SQDG 36:4

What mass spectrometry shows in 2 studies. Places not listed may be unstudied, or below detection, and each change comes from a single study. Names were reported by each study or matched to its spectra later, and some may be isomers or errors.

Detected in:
seedling (Arabidopsis thaliana): 1 study
leaf (Solanum lycopersicum): 1 study

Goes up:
ahp2,3,5 triple mutant vs wild type, without NaCl [whole 11-day-old Arabidopsis thaliana seedlings grown on agar plates]: 1.9× (n=5)
arr1,10,12 triple mutant vs wild type, without NaCl [whole 11-day-old Arabidopsis thaliana seedlings grown on agar plates]: 1.7× (n=5)
ahp2,3,5 triple mutant vs wild type, both 200 mM NaCl for 24 h [whole 11-day-old Arabidopsis thaliana seedlings grown on agar plates]: 1.9× (n=5)
arr1,10,12 triple mutant vs wild type, both 200 mM NaCl for 24 h [whole 11-day-old Arabidopsis thaliana seedlings grown on agar plates]: 1.6× (n=5)